Metabolites in roots of Peucedanum praeruptorum at the vegetative stage (negative-mode LC-MS)

Peucedanum praeruptorum is an Apiaceae herb whose dried root, Qianhu, is used in traditional Chinese medicine. The root owes its value to coumarins, particularly the pyranocoumarin esters called praeruptorins. Roots from plants at the vegetative stage were extracted in 70% methanol and profiled by untargeted reverse-phase UPLC-MS/MS in negative ion mode.

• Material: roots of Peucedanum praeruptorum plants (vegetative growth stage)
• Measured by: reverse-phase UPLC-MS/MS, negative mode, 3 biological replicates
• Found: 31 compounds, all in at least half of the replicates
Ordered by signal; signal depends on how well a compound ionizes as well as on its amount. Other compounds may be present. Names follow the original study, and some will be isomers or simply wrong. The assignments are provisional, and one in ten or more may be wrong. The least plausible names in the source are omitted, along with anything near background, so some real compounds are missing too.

• Malic acid
• Mannitol
• Citric acid
• Tyrosine
• Gluconic acid
• cis-Aconitic acid
• Succinic acid
• Uridine
• Tryptophan
• Pantothenic acid
• Guanosine
• 4-Hydroxybenzaldehyde
• Scopoletin
• Aspartic acid
• Azelaic acid
• Shikimic acid
• Ribose
• 2-Oxobutanoic acid
• 4-Hydroxybenzoic acid
• Phenylpyruvic acid
• 2-Isopropylmalic acid
• 3-Hydroxy-3-methylglutaric acid
• Abscisic acid
• Nodakenin
• UDP-galactose
• 2-Oxoglutaric acid
• Malonic acid
• Protocatechuic acid
• 13-HODE
• 16-Hydroxyhexadecanoic acid
• Quercetin 3-O-glucuronide

Malic acid, mannitol and citric acid lead the list; mannitol is a typical storage sugar alcohol in Apiaceae. The simple coumarin scopoletin and the furanocoumarin glucoside nodakenin are detected. Negative mode favours organic acids.